**DSS colitis versus healthy controls: cecal metabolites in female C57BL/6N mice**

Colitis was induced in female C57BL/6N mice with dextran sulfate sodium (DSS), a sulfated polysaccharide that erodes the colonic epithelium and disturbs the gut microbiota. Their cecal contents were compared with those of untreated mice using a targeted MRM metabolite panel quantified against calibration curves and internal standards.

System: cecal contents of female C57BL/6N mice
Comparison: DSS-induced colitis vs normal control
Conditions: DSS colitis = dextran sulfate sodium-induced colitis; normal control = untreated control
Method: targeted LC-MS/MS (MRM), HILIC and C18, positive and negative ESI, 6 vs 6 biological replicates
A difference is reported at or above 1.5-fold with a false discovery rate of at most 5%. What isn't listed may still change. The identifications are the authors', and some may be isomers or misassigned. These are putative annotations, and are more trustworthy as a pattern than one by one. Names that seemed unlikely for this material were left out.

Of 49 compounds compared, 24 were higher and 11 lower in “DSS colitis” than in “normal control”.

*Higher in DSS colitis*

| compound | factor | consistent replicates |
| --- | --- | --- |
| Glycocholic acid | 590× | 6/6 |
| Taurocholic acid | 380× | 6/6 |
| Taurodeoxycholic acid | 310× | 6/6 |
| CAR 18:2 | 240× | 6/6 |
| 3-Oxocholic acid | 52× | 6/6 |
| Tauro-beta-muricholic acid | 45× | 6/6 |
| Gly-Tyr | 10× | 6/6 |
| 3-Hydroxybutyric acid | 8.4× | 6/6 |
| Threonine | 8.1× | 6/6 |
| Isoleucine | 7.7× | 6/6 |
| Cholic acid | 7.4× | 6/6 |
| Gluconic acid | 6.5× | 5/6 |
| Galacturonic acid | 5.4× | 6/6 |
| Ribonic acid | 5.2× | 6/6 |
| 7-Dehydrocholic acid | 5× | 6/6 |
| CAR 18:0 | 5× | 6/6 |
| Docosahexaenoic acid | 4.7× | 6/6 |
| gamma-Glu-Met | 3.7× | 6/6 |
| Threonic acid | 3.5× | 6/6 |
| Mevalonic acid | 3.4× | 6/6 |
| Glycochenodeoxycholic acid | 2.8× | 5/6 |
| Conjugated linoleic acid | 2.6× | 6/6 |
| Hyocholic acid | 2.3× | 6/6 |
| omega-Muricholic acid | 2× | 6/6 |

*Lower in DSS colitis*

| metabolite | factor | consistent replicates |
| --- | --- | --- |
| Lithocholic acid | 180× | 6/6 |
| Pterin | 83× | 6/6 |
| 3-Methyladipic acid | 8.6× | 6/6 |
| Isolithocholic acid | 5.5× | 5/6 |
| 7-Ketolithocholic acid | 4.4× | 6/6 |
| Methylsuccinic acid | 3.9× | 6/6 |
| Arabinose | 3.5× | 6/6 |
| Deoxycholic acid | 2.5× | 5/6 |
| Chenodeoxycholic acid | 2.1× | 6/6 |
| Thiamine | 2.1× | 6/6 |
| Nicotinic acid | 1.5× | 6/6 |

The strongest rises are in conjugated bile acids such as glycocholic, taurocholic, taurodeoxycholic and tauro-beta-muricholic acid, while lithocholic, isolithocholic and deoxycholic acids fall. This fits a loss of bacterial deconjugation and 7-alpha-dehydroxylation in the inflamed gut. The large increases in long-chain acylcarnitines may partly reflect host cells and blood entering the lumen from damaged mucosa.